## FA 14:1

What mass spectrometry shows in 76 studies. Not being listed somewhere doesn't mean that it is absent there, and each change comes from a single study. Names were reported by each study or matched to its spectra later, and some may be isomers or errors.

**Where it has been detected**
- blood plasma (Homo sapiens) — 17 studies
- blood serum (Homo sapiens) — 10 studies
- blood serum (Mus musculus) — 6 studies
- feces (Homo sapiens) — 5 studies
- head (Drosophila melanogaster) — 2 studies
- breast milk (Homo sapiens) — 2 studies
- hepatocellular carcinoma (Mus musculus) — 2 studies
- liver (Mus musculus) — 2 studies
- blood plasma (Mus musculus) — 2 studies
- quadriceps muscle (Mus musculus) — 2 studies
- salivary gland (Aedes aegypti) — 1 study
- milk (Ailuropoda melanoleuca) — 1 study
- whole body (Drosophila melanogaster) — 1 study
- feces (Felis catus) — 1 study
- HEK293 cells (Homo sapiens) — 1 study
- blood (Homo sapiens) — 1 study
- HEK293T cells (Homo sapiens) — 1 study
- colostrum (Homo sapiens) — 1 study
- dried blood spot (Homo sapiens) — 1 study
- PC-3M cells (Homo sapiens) — 1 study
- lung (Homo sapiens) — 1 study
- skin (Homo sapiens) — 1 study
- meconium (Homo sapiens) — 1 study
- MCF-7 cells (Homo sapiens) — 1 study
- MDA-MB-231 cells (Homo sapiens) — 1 study
- esophageal squamous cell carcinoma cells (Homo sapiens) — 1 study
- SW1990 cells (Homo sapiens) — 1 study
- pancreas (Homo sapiens) — 1 study
- Panc 10.05 cells (Homo sapiens) — 1 study
- ISE6 cells (Ixodes scapularis) — 1 study
- ISE6 cells (Ixodes scapularis with Anaplasma phagocytophilum) — 1 study
- ISE6 cells (Ixodes scapularis with Borrelia burgdorferi) — 1 study
- ISE6 cells (Ixodes scapularis with Rickettsia buchneri) — 1 study
- colon (Macaca fascicularis) — 1 study
- tear fluid (Mus musculus) — 1 study
- gastrocnemius muscle (Mus musculus) — 1 study
- epididymal white adipose tissue (Mus musculus) — 1 study
- visceral white adipose tissue (Mus musculus) — 1 study
- placenta (Mus musculus) — 1 study
- fetal serum (Mus musculus) — 1 study
- cecal contents (Mus musculus) — 1 study
- brown adipose tissue (Mus musculus) — 1 study
- embryonic fibroblasts (Mus musculus) — 1 study
- retina (Mus musculus) — 1 study
- heart (Mus musculus) — 1 study
- brain (Mus musculus) — 1 study
- feces (Mus musculus) — 1 study
- cecal content (Rattus norvegicus) — 1 study
- blood serum (Rattus norvegicus) — 1 study
- cultured cells (Saccharomyces cerevisiae) — 1 study
- cultured cells (Streptococcus pneumoniae) — 1 study
- blood serum (Sus scrofa) — 1 study
- heart (Sus scrofa) — 1 study

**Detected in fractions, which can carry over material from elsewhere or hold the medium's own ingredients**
- cultured cells, membranes (Escherichia coli) — 1 study
- cultured cells, membranes (Fusobacterium nucleatum) — 1 study

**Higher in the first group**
- EDTA blood plasma of adults | transplant recipients at acute GvHD onset vs healthy sibling donors | 1.8x (n=12)
- blood serum of adult male C57BL/6J mice | high-fat diet vs standard diet, wild type | 2.1x (n=4)
- blood serum of adult male C57BL/6J mice | high-fat diet vs standard diet, NQO1 transgenic | 3.8x (n=5)
- Streptococcus pneumoniae D39 cells grown in chemically defined medium | spxB mutant vs wild type | 1.6x (n=6)
- epididymal white adipose tissue of adult male C57BL/6J mice | high-fat diet vs standard diet, wild type | 2.4x (n=5)
- epididymal white adipose tissue of adult male C57BL/6J mice | high-fat diet vs standard diet, NQO1 transgenic | 4.9x (n=5)
- human feces | inflammatory bowel disease vs healthy controls | 4x (n=43)
- human PC-3M prostate cancer cells | KMT9α siRNA knockdown vs control siRNA (72 h) | 3.3x (n=6)
- skin biopsies from the lower leg of older human adults | acute wound edge day 7 vs unwounded skin | 6.6x (n=13)
- skin biopsies from the lower leg of older human adults | acute wound edge day 7 vs day 1 | 4x (n=13)
- visceral white adipose tissue of adult male C57BL/6J mice | high-fat diet vs standard diet, wild type | 3x (n=5)
- visceral white adipose tissue of adult male C57BL/6J mice | high-fat diet vs standard diet, NQO1 transgenic | 4.1x (n=5)
- bodies (thorax and abdomen) of adult male Drosophila melanogaster (w1118CS) | high sugar diet (7 days) vs control diet, both fasted | 3.5x (n=5)
- bodies (thorax and abdomen) of adult male Drosophila melanogaster (w1118CS) | high sugar diet (7 days) vs control diet, both refed with glucose | 2.8x (n=5)

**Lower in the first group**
- blood serum of 24-week-old FVB mice | high-fat diet vs control diet, both Hi-MYC | 2.2x (n=6)
- blood serum of 7-week-old female C57BL/6 mice | Charles River (hyperparasitemia-susceptible) vs Jackson (resistant) vendor mice | 1.9x (n=6)
- blood serum of adults | end-stage renal disease vs healthy | 2.7x (n=68)
- Streptococcus pneumoniae D39 cells grown in chemically defined medium | manganese stress vs untreated | 1.8x (n=6)
- Streptococcus pneumoniae D39 cells grown in chemically defined medium | zinc stress vs untreated | 1.9x (n=6)
- feces of female C57BL/6J mice | antibiotic treatment vs untreated | 3.3x (n=8)
- hearts of 15-week-old male FVB mice | ErbB2 knock-in plus ERRα knockout vs wild type | 1.7x (n=8)
- hearts of 15-week-old male FVB mice | ErbB2 knock-in plus ERRα knockout vs ErbB2 knock-in alone | 1.9x (n=8)
- pancreatic tissue from patients with pancreatic ductal adenocarcinoma | PDAC tumor vs non-tumor pancreatic tissue | 2.7x (n=33)